Title: Small acidic metabolites in human temporomandibular joint lavage fluid from patients with temporomandibular disorder (HILIC, negative ion mode)

Temporomandibular disorder covers painful and dysfunctional conditions of the jaw joint, including displacement of the articular disc. Fluid was sampled during arthrography by injecting sterile saline into the upper joint compartment, letting the patient open and close the jaw, and withdrawing the mixture, so the sample is synovial fluid diluted in saline. Synovial fluid is largely a filtrate of blood plasma supplemented by secretions of the joint lining, so many of its small molecules mirror circulating ones.

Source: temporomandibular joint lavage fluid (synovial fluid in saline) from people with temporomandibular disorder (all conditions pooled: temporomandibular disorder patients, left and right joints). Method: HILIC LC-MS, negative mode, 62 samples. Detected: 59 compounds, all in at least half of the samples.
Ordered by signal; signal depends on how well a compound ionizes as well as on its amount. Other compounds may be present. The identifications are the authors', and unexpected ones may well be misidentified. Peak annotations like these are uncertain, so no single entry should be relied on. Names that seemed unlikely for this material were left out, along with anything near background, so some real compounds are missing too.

Lactic acid; Pyruvic acid; 3-Methyl-2-oxovaleric acid; p-Cresol sulfate; 3-Methyl-2-oxobutanoic acid; Oxalic acid; Phosphate; Myristic acid; Indoxyl sulfate; Caprylic acid; 2-Oxobutanoic acid; Palmitoleic acid; Caproic acid; Androsterone sulfate; Benzoic acid; Citric acid; Heptadecanoic acid; N-Acetylaspartic acid.
Proline; Capric acid; Succinic acid; Pyroglutamic acid; Lauric acid; Malonic acid; Glyceric acid; Uridine; Glutamine; Glycolic acid; Cholesterol sulfate; Glutaric acid; cis-Aconitic acid; Alanine; Isovaleric acid; Pseudouridine; Malic acid; Paraxanthine.
Allantoin; Hydroxyisocaproic acid; 4-Hydroxyphenylpyruvic acid; Phenylacetic acid; myo-Inositol; Serine; Isobutyric acid; Ethylmalonic acid; 4-Hydroxyproline; Deoxycholic acid; PE P-16:0/20:4; 1-Methylxanthine; Acetylglycine; Uracil; N-Acetylalanine; Glycine; Fumaric acid; Hippuric acid.
PE 18:0_20:4; PE P-16:0/22:6; PE 16:0_20:4: detected in 56 of 62; PE 16:0_18:2: detected in 52 of 62; PI 18:0_20:4.

Lactic and pyruvic acid rank near the top, together with the branched-chain keto acids 3-methyl-2-oxovaleric and 3-methyl-2-oxobutanoic acid. Conjugates of gut-microbial products such as p-cresol sulfate and indoxyl sulfate, and the caffeine metabolites paraxanthine and 1-methylxanthine, point to solutes carried in from the circulation. Because the amount of saline mixed with each sample varies, absolute levels reflect dilution as well as joint biology. The 62 samples include left and right joints, so many patients contributed two samples and the number of individuals is smaller than the number of samples.